alpha-Amino-epsilon-caprolactam

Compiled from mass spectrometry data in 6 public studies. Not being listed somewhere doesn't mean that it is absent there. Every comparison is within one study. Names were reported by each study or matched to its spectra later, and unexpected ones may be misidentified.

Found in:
- blood plasma (Homo sapiens): 3 studies
- urine (Homo sapiens): 2 studies
- blood serum (Homo sapiens): 1 study
- feces (Homo sapiens): 1 study